**Dihydroorotic acid**

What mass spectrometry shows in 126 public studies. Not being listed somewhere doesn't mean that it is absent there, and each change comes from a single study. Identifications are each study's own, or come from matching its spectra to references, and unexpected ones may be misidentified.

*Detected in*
blood plasma (Homo sapiens) | 13 studies
feces (Homo sapiens) | 9 studies
blood serum (Mus musculus) | 8 studies
blood serum (Homo sapiens) | 6 studies
liver (Mus musculus) | 6 studies
urine (Homo sapiens) | 4 studies
cecal contents (Mus musculus) | 4 studies
feces (Mus musculus) | 3 studies
cultured cells (Escherichia coli) | 2 studies
MDA-MB-231 cells (Homo sapiens) | 2 studies
cultured cells (Komagataella phaffii) | 2 studies
intestinal contents (Larimichthys crocea) | 2 studies
blood plasma (Mus musculus) | 2 studies
cultured cells (Streptococcus pneumoniae) | 2 studies
leaf (Amaranthus caudatus) | 1 study
leaf (Amaranthus cruentus) | 1 study
leaf (Amaranthus hypochondriacus) | 1 study
whole body (Anopheles coluzzii with Plasmodium falciparum) | 1 study
cell suspension culture (Arabidopsis thaliana) | 1 study
midgut (Bombyx mori) | 1 study
jejunal contents (Bos taurus) | 1 study
milk (Bos taurus) | 1 study
mesophyll cells (Brassica napus) | 1 study
rumen fluid (Capra hircus) | 1 study
feces (Felis catus) | 1 study
cecal contents (Gallus gallus) | 1 study
feces (Gallus gallus) | 1 study
liver (Gallus gallus) | 1 study
mycelium (Glomerella cingulata) | 1 study
root (Glycine max) | 1 study
NCI-H2452 cells (Homo sapiens) | 1 study
vagina (Homo sapiens) | 1 study
H1792 cells (Homo sapiens) | 1 study
colostrum (Homo sapiens) | 1 study
HK-2 cells (Homo sapiens) | 1 study
SH-SY5Y cells (Homo sapiens) | 1 study
Ramos cells (Homo sapiens) | 1 study
B cells (Homo sapiens with Human gammaherpesvirus 4) | 1 study
ciPTEC cells (Homo sapiens) | 1 study
breast milk (Homo sapiens) | 1 study
meconium (Homo sapiens) | 1 study
THP-1 cells (Homo sapiens) | 1 study
MIA PaCa-2 cells (Homo sapiens) | 1 study
SCC13 cells (Homo sapiens) | 1 study
MCF-7 cells (Homo sapiens) | 1 study
ciPTEC-14.4 cells (Homo sapiens) | 1 study
ascending aorta (Homo sapiens) | 1 study
OVCAR-8 cells (Homo sapiens) | 1 study
786-O cells (Homo sapiens) | 1 study
HepG2 cells (Homo sapiens) | 1 study
ISE6 cells (Ixodes scapularis) | 1 study
ISE6 cells (Ixodes scapularis with Anaplasma phagocytophilum) | 1 study
ISE6 cells (Ixodes scapularis with Borrelia burgdorferi) | 1 study
ISE6 cells (Ixodes scapularis with Rickettsia buchneri) | 1 study
bone marrow-derived dendritic cells (Mus musculus) | 1 study
heart left ventricle (Mus musculus) | 1 study
RAW264.7 cells (Mus musculus) | 1 study
hepatocellular carcinoma (Mus musculus) | 1 study
colon contents (Mus musculus) | 1 study
lens (Mus musculus) | 1 study
lens fiber cells (Mus musculus) | 1 study
prostate (Mus musculus) | 1 study
placenta (Mus musculus) | 1 study
fetal serum (Mus musculus) | 1 study
macrophages (Mus musculus) | 1 study
bone marrow-derived macrophages (Mus musculus) | 1 study
colonic contents (Ovis aries) | 1 study
root (Panicum virgatum with Laccaria bicolor) | 1 study
cultured cells (Prochlorococcus marinus) | 1 study
colon (Rattus norvegicus) | 1 study
blood serum (Rattus norvegicus) | 1 study
kidney (Rattus norvegicus) | 1 study
NRK-49F cells (Rattus norvegicus) | 1 study
cultured cells (Saccharomyces cerevisiae) | 1 study
cultured cells (Salmonella enterica) | 1 study
leaf (Solanum habrochaites) | 1 study
glandular trichome (Solanum habrochaites) | 1 study
leaf (Solanum lycopersicum) | 1 study
glandular trichome (Solanum lycopersicum) | 1 study
cultured cells (Staphylococcus aureus) | 1 study
cultured cells (Streptomyces virginiae) | 1 study
blood serum (Sus scrofa) | 1 study
bloodstream form (Trypanosoma brucei) | 1 study
leaf (Vitis vinifera) | 1 study
supragingival dental plaque (microbial community with Homo sapiens) | 1 study

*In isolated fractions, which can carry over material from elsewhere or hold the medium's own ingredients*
cultured cells, culture medium (Aspergillus fumigatus) | 1 study
cultured cells, culture medium (Enterococcus faecalis) | 1 study
cultured cells, culture medium (Gardnerella vaginalis) | 1 study
Ect1/E6E7 cells, culture medium (Homo sapiens) | 1 study
Ect1/E6E7 cells, culture medium (Homo sapiens with Gardnerella vaginalis) | 1 study
End1/E6E7 cells, culture medium (Homo sapiens with Gardnerella vaginalis) | 1 study
End1/E6E7 cells, culture medium (Homo sapiens with Lactobacillus crispatus) | 1 study
VK2/E6E7 cells, culture medium (Homo sapiens with Gardnerella vaginalis) | 1 study
cultured cells, culture medium (Klebsiella aerogenes) | 1 study
cultured cells, culture medium (Limosilactobacillus fermentum) | 1 study
cultured cells, culture medium (Morganella morganii) | 1 study
cultured cells, culture medium (Proteus mirabilis) | 1 study
cultured cells, culture medium (Providencia stuartii) | 1 study
cultured cells, extracellular vesicles (Shewanella oneidensis) | 1 study
cultured cells, culture medium (Staphylococcus aureus) | 1 study
cultured cells, culture medium (Streptomyces sp. HU2014) | 1 study

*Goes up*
human EDTA blood plasma from adults in HLA-identical sibling stem cell transplant pairs; acute GVHD onset vs no GVHD (day 90), allogeneic stem cell transplant recipients: 1.7× (n=26)
human EDTA blood plasma from adults in HLA-identical sibling stem cell transplant pairs; transplant recipients at acute GVHD onset vs healthy sibling donors: 2.1× (n=26)
cultured bloodstream-form Trypanosoma brucei Lister 427 cells; acoziborole-resistant (drug withdrawn 48 h) vs wild type, both without drug: 1.7× (n=4)
cultured bloodstream-form Trypanosoma brucei Lister 427 cells; acoziborole-resistant vs wild type, both with acoziborole: 1.8× (n=4)
cecal contents of C57 mice; DSS-induced colitis vs healthy control: 11× (n=8)
LB broth culture supernatant for Sphingomonas paucimobilis; Sphingomonas paucimobilis-conditioned vs uninoculated LB medium: 2.1× (n=3)
Escherichia coli K-12 cells grown in shake flasks; stationary phase (3 d) vs exponential phase, on glucose: 1.7× (n=3)
culture supernatant of human Ect1/E6E7 ectocervical epithelial cells; live G. vaginalis (24 h) vs untreated: 2.5× (n=3)
left ventricular myocardium of male C57BL/6J mice; myocardial ischemia-reperfusion (infarct border zone) vs sham: 1.8× (n=8)
kidney of Sprague-Dawley rats; podophyllotoxin (20 mg/kg/day) vs control: 2.8× (n=7)
leaves of 2-month-old greenhouse-grown Amaranthus caudatus plants; cultivar Emerald Tassels vs Coral Fountain: 2.9× (n=3)
leaves of field-grown Vitis vinifera 'Malvasia Fina' vines; esca scorched leaves vs healthy vines: 1.6× (n=6)
magnet-purified trophozoite-stage Plasmodium falciparum 3D7-infected human red blood cells; atovaquone (2.5 h) vs DMSO: 14× (n=11)

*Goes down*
axenic amastigotes of Leishmania mexicana; HD871-1 (36 h) vs DMSO vehicle: 15× (n=4)
cecal contents of mice; intestinal Muc2 knockout vs wild type, both with cerulein-induced acute pancreatitis: 2.9× (n=5)
brain heart infusion broth culture medium of Fusobacterium mortiferum ATCC 25557; broth after Fusobacterium mortiferum growth vs uninoculated broth: 1.7× (n=4)
Escherichia coli K-12 cells grown in shake flasks; glucosamine vs glucose as carbon source: 1.7× (n=3)
Escherichia coli K-12 cells grown in shake flasks; glycerol vs glucose as carbon source: 1.8× (n=3)
Escherichia coli K-12 cells grown in shake flasks; pyruvate vs glucose as carbon source: 2.2× (n=3)
Escherichia coli K-12 cells grown in shake flasks; NCM3722 vs BW25113, both on glucose: 42× (n=3)
stool of human infants vs stool of postpartum mothers; infants vs their mothers, 3 months postpartum: 320× (n=41)
feces of C57BL/6J mice; Fu brick tea polysaccharides vs untreated, both with DSS-induced colitis: 9.3× (n=5)
liver of adult male C57BL/6J mice; high-fat diet vs standard diet, wild type: 3.5× (n=5)
liver of adult male C57BL/6J mice; high-fat diet vs standard diet, NQO1 transgenic: 8.7× (n=5)
dorsolateral prostate lobes of 24-week-old FVB mice; Hi-MYC vs wild type, both on control diet: 13× (n=6)
dorsolateral prostate lobes of 24-week-old FVB mice; Hi-MYC vs wild type, both on high-fat diet: 2.9× (n=6)
human Ramos Burkitt lymphoma cells; oligomycin (1 µM overnight) vs untreated, BCR knockout: 6.5× (n=4)
magnet-purified trophozoite-stage Plasmodium falciparum 3D7-infected human red blood cells; NITD246 (2.5 h) vs DMSO: 5.4× (n=5)

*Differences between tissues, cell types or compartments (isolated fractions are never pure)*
Solanum habrochaites; glandular trichomes vs leaves, S. habrochaites LA1777: 1.9× higher (n=3)